Title: 7-Keto-3alpha,12alpha-dihydroxycholanic acid

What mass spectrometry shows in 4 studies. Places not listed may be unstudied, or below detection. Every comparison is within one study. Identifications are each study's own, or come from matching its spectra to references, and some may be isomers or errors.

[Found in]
feces (Homo sapiens) — 1 study
blood serum (Mus musculus) — 1 study
colon contents (Mus musculus) — 1 study
feces (Mus musculus) — 1 study